# Human plasma metabolites at 58 versus 10 hours of fasting

Healthy young adult volunteers went without food for up to 58 hours, drinking only calorie-free beverages. Blood was drawn from the same people in the morning at 10 and 58 hours. Plasma was separated, quenched in cold methanol and analysed by hydrophilic-interaction LC-MS in negative ion mode. During prolonged fasting the liver makes glucose by gluconeogenesis, and tissues burn stored fat and ketone bodies.

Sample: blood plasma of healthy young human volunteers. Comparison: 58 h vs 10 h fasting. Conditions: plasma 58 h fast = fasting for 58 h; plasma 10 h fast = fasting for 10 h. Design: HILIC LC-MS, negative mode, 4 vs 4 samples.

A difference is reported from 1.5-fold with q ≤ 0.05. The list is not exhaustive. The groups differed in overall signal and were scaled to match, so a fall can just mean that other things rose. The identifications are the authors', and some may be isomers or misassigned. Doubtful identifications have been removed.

Of 82 compounds tested, 5 were higher and 3 lower in “plasma 58 h fast” than in “plasma 10 h fast”.

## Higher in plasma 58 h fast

| compound | fold change | same direction in |
| --- | --- | --- |
| 6-Phosphogluconic acid | 38x | 4/4 |
| 2-Oxobutanoic acid | 9.7x | 4/4 |
| 2-Oxoglutaric acid | 7.8x | 4/4 |
| 3-Methyl-2-oxobutanoic acid | 2.7x | 4/4 |
| Ketoleucine | 2.7x | 4/4 |

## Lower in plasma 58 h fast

| molecule | fold change | same direction in |
| --- | --- | --- |
| Chenodeoxycholic acid | 22x | 4/4 |
| Aspartic acid | 2.4x | 4/4 |
| Gluconic acid | 1.7x | 4/4 |

The increases include branched-chain keto acids, 2-oxobutanoate and the TCA-cycle intermediate 2-oxoglutarate, along with a large rise in 6-phosphogluconate. Chenodeoxycholate falls steeply, consistent with little bile release when no meals are eaten. Aspartate also declines.